Title: Metabolites in mouse liver with alcohol-induced liver disease (HILIC LC-MS, positive ion mode)

Mice were exposed to alcohol to model alcoholic liver disease, and their livers were extracted with cold methanol, acetonitrile and water. Extracts were separated by hydrophilic interaction chromatography and analysed by high-resolution mass spectrometry in positive ion mode, which favours amines, choline-containing lipids, amino acids, nucleosides and acylcarnitines.

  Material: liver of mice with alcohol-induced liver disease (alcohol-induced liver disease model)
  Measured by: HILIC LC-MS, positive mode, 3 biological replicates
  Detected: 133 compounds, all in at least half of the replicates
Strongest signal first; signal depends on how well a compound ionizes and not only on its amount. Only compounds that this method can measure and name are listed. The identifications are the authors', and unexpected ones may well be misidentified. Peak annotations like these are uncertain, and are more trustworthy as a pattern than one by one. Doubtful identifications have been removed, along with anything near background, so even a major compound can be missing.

  LPC 18:2
  LPC 16:0
  Hypoxanthine
  LPC 18:1
  Betaine
  Phosphocholine
  Carnitine
  Creatine
  Adenosine
  PC 16:0_18:1
  Proline
  SM 34:1;O2
  Glutamine
  PC 16:0_20:4
  Phenylalanine
  LPE 18:1
  Methionine
  LPC 15:0
  Leucine
  Thiamine
  ADMA
  Valine
  LPC 18:3
  Alanine
  LPC 16:1
  Taurocholic acid
  Inosine
  Tyrosine
  Histidine
  Ile-Pro
  Creatinine
  PC 16:0_20:5
  Choline
  Lysine
  PC 16:0_22:6
  LPC 20:5
  Ile-Gly
  PE 34:2
  PC 18:0_18:2
  Glycerophosphocholine
  GABA
  Ornithine
  LPC 17:0
  Glutathione
  PE 18:0_18:2
  Tauro-beta-muricholic acid
  Glutarylcarnitine
  CAR 20:4
  PC 18:1_18:1
  CAR 4:0;OH
  LPI 20:4
  Tryptophan
  Threonine
  PC 16:0_16:1
  PC P-18:0/20:4
  Ile-Ala
  PC 16:0_16:0
  Leu-Gly
  N6,N6,N6-Trimethyllysine
  AMP
  Ergothioneine
  LPC 14:0
  Asparagine
  Sphingosine
  Arginine
  1-Methylhistidine
  CAR 18:1
  3-Hydroxyisovalerylcarnitine
  SM 18:1;O2/24:1
  Ala-Leu
  N1-Methyl-2-pyridone-5-carboxamide
  SM 18:1;O2/18:0
  Serine
  CAR 18:2
  PC O-16:0/18:1
  PC 40:4
  PE 18:0_22:6
  PE 16:0_22:6
  2-Aminoadipic acid
  PC 14:0_16:0
  1-Methylnicotinamide
  LPI 18:0
  Xanthine
  N-Acetylarginine
  CAR 18:0
  3-Methylglutarylcarnitine
  Cysteine-glutathione disulfide
  PC O-16:0/20:4
  Pipecolic acid
  CAR 5:0
  Gly-Pro
  CAR 2:0
  CAR 16:0
  Hypotaurine
  Guanosine
  CDP-choline
  Riboflavin
  CAR 3:0
  PC P-18:0/22:6
  S-Adenosylmethionine
  GMP
  4-Guanidinobutanoic acid
  Phe-Ala
  1-Methylguanine
  Methylimidazoleacetic acid
  Guanidoacetic acid
  PC 40:6
  N6-Acetyllysine
  5'-Methylthioadenosine
  Ophthalmic acid
  Methionine sulfoxide
  Phosphoethanolamine
  Glycine
  Ala-Pro
  1-Methylhistamine
  Cystathionine
  1-Methylguanosine
  Urocanic acid
  5-Methylcytidine
  Cytidine
  Aspartic acid
  LPI 18:1
  Pro-Hyp
  Glycerophosphoethanolamine
  S-Adenosylhomocysteine
  CAR 4:0
  Thiamine monophosphate
  Cys-Gly
  Guanine
  LPI 18:2
  CMP
  Kynurenine
  CAR 6:0

Lysophosphatidylcholines and hypoxanthine lead the list, followed by a cluster of choline and one-carbon metabolites (betaine, phosphocholine) and carnitine, all central to hepatic lipid handling and methylation. Taurocholic acid and tauro-beta-muricholic acid, the main conjugated bile acids of mouse liver, are also detected. Choline-containing lipids ionize very efficiently in positive mode, so their prominence partly reflects detector response.